**Protein-bound ceramides in newborn mouse epidermis: Fatp1 transgene rescue versus Fatp4 mutant**

Fatp4 mutant mice (wrfr allele) lack an acyl-CoA synthetase required for the use of ultralong-chain fatty acids in the skin barrier. Mutants carrying a Fatp1 transgene driven by the human involucrin promoter, active in differentiating suprabasal keratinocytes, were compared with untreated mutants. The comparison uses omega-hydroxyceramides that were released by alkaline methanolysis from the cornified envelope of newborn epidermis.

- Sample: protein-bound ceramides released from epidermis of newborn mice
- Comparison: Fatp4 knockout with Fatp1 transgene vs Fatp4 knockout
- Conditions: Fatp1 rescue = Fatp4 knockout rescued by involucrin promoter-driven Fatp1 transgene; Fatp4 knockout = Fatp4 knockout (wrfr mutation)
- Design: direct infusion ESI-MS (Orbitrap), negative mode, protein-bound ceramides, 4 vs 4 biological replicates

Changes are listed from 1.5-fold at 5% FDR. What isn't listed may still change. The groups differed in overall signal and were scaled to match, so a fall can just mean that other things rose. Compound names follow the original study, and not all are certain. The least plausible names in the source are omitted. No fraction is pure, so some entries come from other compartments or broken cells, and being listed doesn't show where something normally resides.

Of 15 compounds tested, 5 were higher and 2 lower in “Fatp1 rescue” than in “Fatp4 knockout”.

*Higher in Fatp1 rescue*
Cer 18:1;O2/32:0;O: 120-fold, 4/4 agree, q=6e-07; Cer 17:1;O2/32:0;O: 38-fold, 4/4 agree, q=0.0007; Cer 17:1;O2/30:0;O: 17-fold, 4/4 agree, q=3e-05; Cer 18:1;O2/30:0;O: 17-fold, 4/4 agree, q=7e-06; Cer 17:1;O2/36:1;O: 2.2-fold, 4/4 agree, q=0.01.

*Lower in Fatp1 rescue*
Cer 18:1;O2/32:2;O: 2.8-fold, 4/4 agree, q=0.0009; Cer 18:1;O2/34:2;O: 1.9-fold, 4/4 agree, q=0.0007.

FATP1 expression restores the saturated omega-hydroxyceramides with 30- and 32-carbon acyl chains, which are nearly lost in mutants, hence the very large fold values. The diunsaturated 32:2 and 34:2 species fall back. This supports overlapping roles of FATP1 and FATP4 in activating ultralong omega-hydroxy fatty acids.